Title: Lipophilic metabolites in mouse hearts four weeks after transverse aortic constriction (Myh6-MerCreMer controls)

Male mice carrying a tamoxifen-inducible, cardiomyocyte-specific Cre (Myh6-MerCreMer), but no floxed gene, were given tamoxifen. They then underwent transverse aortic constriction, a surgical narrowing of the aorta that imposes pressure overload and drives pathological cardiac hypertrophy. Hearts were perfused and collected four weeks later, and metabolites were measured by a targeted reverse-phase LC-MS/MS panel quantified against standard curves. These animals are the controls for a cardiomyocyte knockout of Acad8, an enzyme of valine breakdown that oxidizes isobutyryl-CoA.

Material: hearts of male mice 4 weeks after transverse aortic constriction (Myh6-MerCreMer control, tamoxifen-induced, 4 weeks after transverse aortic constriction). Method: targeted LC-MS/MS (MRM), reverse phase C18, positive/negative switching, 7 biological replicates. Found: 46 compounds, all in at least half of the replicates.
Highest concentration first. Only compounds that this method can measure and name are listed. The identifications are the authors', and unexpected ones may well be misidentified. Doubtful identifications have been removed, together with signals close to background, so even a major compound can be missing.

rank,compound,detected_in
1,Docosahexaenoic acid,7/7
2,Palmitic acid,7/7
3,Arachidonic acid,7/7
4,Linoleic acid,7/7
5,FA 22:4,7/7
6,Oleic acid,7/7
7,EPA,7/7
8,Dihomo-gamma-linolenic acid,7/7
9,Stearic acid,7/7
10,Palmitoleic acid,7/7
11,Taurocholic acid,7/7
12,Palmitoylethanolamide,7/7
13,Myristic acid,7/7
14,5'-Methylthioadenosine,7/7
15,alpha-Linolenic acid,7/7
16,FA 20:1,7/7
17,Cholesterol sulfate,7/7
18,MG 18:1,7/7
19,2-Hydroxy-3-methylbutyric acid,7/7
20,CAR 14:0,7/7
21,CAR 18:1,7/7
22,CAR 18:2,7/7
23,CAR 18:0,7/7
24,Pentadecanoic acid,7/7
25,Serotonin,7/7
26,p-Cresol sulfate,7/7
27,Corticosterone,7/7
28,Indolelactic acid,7/7
29,Hydroxyphenyllactic acid,7/7
30,Tauro-alpha-muricholic acid,7/7
31,Phenylacetylglycine,7/7
32,Heptadecanoic acid,7/7
33,Indoxyl sulfate,7/7
34,Lauric acid,7/7
35,Hippuric acid,7/7
36,CAR 10:0,7/7
37,beta-Muricholic acid,6/7
38,Taurochenodeoxycholic acid,7/7
39,Taurodeoxycholic acid,7/7
40,Indole-3-acetic acid,7/7
41,Xanthurenic acid,7/7
42,Biotin,6/7
43,CAR 6:0,7/7
44,CAR 4:0,7/7
45,Cholic acid,6/7
46,CAR 8:0,7/7

Free long-chain fatty acids lead the list, with polyunsaturated docosahexaenoic, arachidonic and linoleic acids among the most abundant alongside palmitic acid. Long-chain acylcarnitines such as CAR 14:0 and CAR 18:1 are far more abundant than the short- and medium-chain species CAR 4:0, CAR 6:0 and CAR 8:0. Bile acids and gut-microbial products such as p-cresol sulfate, indoxyl sulfate and hippuric acid reach the heart from the circulation, and this reverse-phase panel covers mainly lipophilic compounds, so most polar metabolites are not part of it.